Metabolites annotated in grass carp (Ctenopharyngodon idella) intestine by negative-mode LC–MS

Intestines were taken from grass carp that were either left untreated or injected with a control siRNA or an siRNA against the Toll-like receptor gene tlr4bb. The fish were then immersed in grass carp reovirus genotype II (GCRV-II) or mock-treated with PBS, and sampled six days later. Tissue extracts were profiled by reverse-phase liquid chromatography–mass spectrometry in negative-ion mode, and compounds were annotated against spectral databases. The list pools the names reported across all groups.

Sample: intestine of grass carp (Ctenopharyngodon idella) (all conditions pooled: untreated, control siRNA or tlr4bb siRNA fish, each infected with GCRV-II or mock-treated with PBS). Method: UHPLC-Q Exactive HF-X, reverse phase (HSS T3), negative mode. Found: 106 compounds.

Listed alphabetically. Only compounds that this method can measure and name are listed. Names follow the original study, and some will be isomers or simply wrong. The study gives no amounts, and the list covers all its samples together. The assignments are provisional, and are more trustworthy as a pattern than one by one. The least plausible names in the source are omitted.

2-Hydroxy-3-methylpentanoic acid; 3-Hydroxyoctanoic acid; 4-Hydroxybenzoic acid; 4-Hydroxyphenylpyruvic acid; 4-Pyridoxic acid; Ala-Gln; Ala-Glu; Ala-Ile; Ala-Leu; Ala-Met; Ala-Phe; Ala-Ser; Ala-Val; Arachidonic acid; Asn-His; Asn-Met; Carnosine; cGMP; Cys-Gly; Cystine; dCMP; Docosahexaenoic acid; Docosapentaenoic acid; dUMP; FAD; gamma-Glu-Leu.
Gln-Ile; Gln-Leu; Glu-Phe; Glutaric acid; Gly-Gln; Gly-Tyr; His-His; His-Ser; His-Tyr; Ile-Asn; Ile-Glu; Ile-His; Ile-Leu; Ile-Phe; Ile-Ser; Ile-Trp; Leu-Ala; Leu-Arg; Leu-Gln; Leu-Glu; Leu-Gly; Leu-Leu; Leu-Met; Leu-Ser; Leu-Tyr; Leu-Val.
Met-Gln; Met-Glu; Met-His; Met-Ile; Met-Met; Met-Trp; Met-Tyr; Met-Val; N-Acetylglutamic acid; Pantetheine; Phe-Asn; Phe-Gln; Phe-Ile; Phe-Met; Phe-Phe; Phe-Tyr; Phe-Val; Pro-Glu; Sedoheptulose 7-phosphate; Ser-Leu; Ser-Met; Ser-Phe; Ser-Thr; Ser-Trp; Ser-Val; Thr-Ala.
Thr-His; Thr-Ile; Thr-Leu; Thr-Met; Thr-Phe; Thr-Tyr; Thr-Val; Trp-Ala; Trp-Asn; Trp-Asp; Trp-Leu; Trp-Phe; Trp-Thr; Trp-Val; Tyr-Asn; Tyr-Glu; Tyr-Leu; Tyr-Ser; Tyr-Trp; UDP; Uric acid; Val-Ala; Val-Asn; Val-Glu; Val-Ile; Val-Met.
Val-Phe; Val-Tyr.

Most annotations are dipeptides, which fits a digestive organ where dietary and endogenous proteins are broken down. The order of residues in a dipeptide, and leucine versus isoleucine, are often hard to tell apart by mass spectrometry, so the exact sequence of individual dipeptides is uncertain. Besides these, the list holds polyunsaturated fatty acids (arachidonic, docosapentaenoic and docosahexaenoic acid), nucleotides such as dUMP, dCMP, UDP and cGMP, and cofactor-related compounds such as FAD, pantetheine and 4-pyridoxic acid.